Acylcarnitines and related quaternary amines in serum from healthy adults

Serum was collected from healthy adults who served as controls in a study of chronic hepatitis B. The samples were analysed on a targeted acylcarnitine platform, which measures carnitine esters of fatty acids along with related quaternary amines such as trimethylamine N-oxide and deoxycarnitine. Acylcarnitines carry fatty acids into mitochondria for beta-oxidation, and their levels in blood reflect fatty acid and branched-chain amino acid catabolism.

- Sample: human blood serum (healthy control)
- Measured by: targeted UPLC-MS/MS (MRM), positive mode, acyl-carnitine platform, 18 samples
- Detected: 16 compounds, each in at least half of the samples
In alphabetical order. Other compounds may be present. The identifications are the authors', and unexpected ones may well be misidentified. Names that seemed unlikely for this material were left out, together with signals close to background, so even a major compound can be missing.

| Metabolite | Seen in |
| --- | --- |
| CAR 10:0 | 13/18 |
| CAR 12:0 | 14/18 |
| CAR 12:1 | 16/18 |
| CAR 14:0 | 18/18 |
| CAR 14:1 | 17/18 |
| CAR 14:2 | 18/18 |
| CAR 16:1 | 18/18 |
| CAR 18:0 | 18/18 |
| CAR 18:2 | 16/18 |
| CAR 4:0 | 17/18 |
| CAR 5:0 | 14/18 |
| CAR 6:1 | 18/18 |
| CAR 8:0 | 13/18 |
| Deoxycarnitine | 17/18 |
| Nonanoylcarnitine | 18/18 |
| Trimethylamine N-oxide | 17/18 |

The detected esters span short-chain species such as butyryl- and isovalerylcarnitine, medium-chain species from C6 to C12, and long-chain species up to stearoyl- and linoleylcarnitine, including several unsaturated forms. Deoxycarnitine is the immediate precursor of carnitine in its biosynthesis. Trimethylamine N-oxide in blood derives largely from gut microbial metabolism of dietary choline and carnitine.